## Positive-ion root metabolites of zucchini (Cucurbita pepo) seedlings under salt and hydrogen-rich water

Zucchini seedlings were kept for one day in plain water, in hydrogen-rich water (about 1,400 ppb dissolved H2), in 200 mM NaCl, or in the hydrogen-rich water with NaCl, and their roots were profiled by widely targeted LC-MS/MS in positive-ion mode. Hydrogen-rich water is studied as a treatment that may ease salt damage in crops.

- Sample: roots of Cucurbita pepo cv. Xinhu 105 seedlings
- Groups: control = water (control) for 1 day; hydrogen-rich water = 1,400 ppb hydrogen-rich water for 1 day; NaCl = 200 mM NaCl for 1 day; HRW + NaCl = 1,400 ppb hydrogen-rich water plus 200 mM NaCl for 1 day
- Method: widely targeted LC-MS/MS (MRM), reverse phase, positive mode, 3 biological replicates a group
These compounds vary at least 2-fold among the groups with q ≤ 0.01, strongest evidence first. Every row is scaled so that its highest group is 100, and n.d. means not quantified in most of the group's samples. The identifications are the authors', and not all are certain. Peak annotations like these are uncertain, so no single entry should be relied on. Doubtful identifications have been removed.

| compound | control | hydrogen-rich water | NaCl | HRW + NaCl |
| --- | --- | --- | --- | --- |
| Citrulline | 99 | 100 | 19 | 53 |
| MG 18:3 (tentative) | 100 | 61 | 19 | 43 |
| 12-OPDA | 100 | 98 | 20 | 34 |
| N-Acetylarginine | 18 | 22 | 62 | 100 |
| FA 18:3 | 85 | 100 | 32 | 34 |
| Betaine (tentative) | 31 | 28 | 100 | 85 |
| 2-Aminoadipic acid | 40 | 25 | 100 | 60 |
| LPE 18:1 (tentative) | 38 | 30 | 100 | 73 |
| Nicotinamide | 72 | 100 | 38 | 34 |
| Arginine | 89 | 100 | 29 | 74 |
| 9-OxoODE (tentative) | 87 | 100 | 33 | 37 |
| Glutamic acid | 63 | 43 | 100 | 65 |
| Cucurbitacin I | 79 | 100 | 29 | 31 |
| Glycerophosphocholine | 52 | 45 | 100 | 41 |
| Phosphocholine | 58 | 44 | 100 | 58 |
| Leucine (tentative) | 48 | 47 | 100 | 97 |
| Valine | 48 | 47 | 100 | 99 |
| Isoleucine (tentative) | 50 | 48 | 100 | 98 |
| Thiamine | 43 | 39 | 94 | 100 |
| Trigonelline | 32 | 80 | 39 | 100 |
| Tyramine | 100 | 43 | 50 | 47 |
| GABA | 54 | 58 | 46 | 100 |
| Glu-Tyr | 51 | 46 | 100 | 86 |
| Asp-Lys | 100 | 69 | 33 | 69 |
| 4-Hydroxycinnamic acid | 33 | 36 | 100 | 55 |
| Asp-Met | 94 | 100 | 30 | 48 |
| N-Hydroxypipecolic acid | 72 | 100 | 35 | 36 |
| Isopentenyladenosine | 100 | 96 | 29 | 85 |
| N-Feruloyltyramine | 45 | 33 | 100 | 59 |
| N6,N6,N6-Trimethyllysine | 66 | 100 | 81 | 44 |
| S-Adenosylmethionine | 55 | 42 | 100 | 70 |
| Glucose 1-phosphate | 36 | 58 | 37 | 100 |
| Glutathione | 78 | 85 | 41 | 100 |
| Leu-Thr (tentative) | 100 | 63 | 49 | 35 |
| Gln-Ile | 39 | 45 | 100 | 37 |
| Isocucurbitacin B 2-O-glucoside | 100 | 80 | 50 | 38 |
| Pyridoxal | 100 | 59 | 62 | 40 |
| MG 18:1 | 82 | 47 | 75 | 100 |

Valine, leucine and isoleucine roughly double in both salt treatments, and glycine betaine, a classic compatible osmolyte, is highest with salt. Citrulline and arginine fall most with salt alone and stay higher when hydrogen-rich water accompanies the salt. Oxylipins such as 12-OPDA and 9-OxoODE are lowest in both salt groups.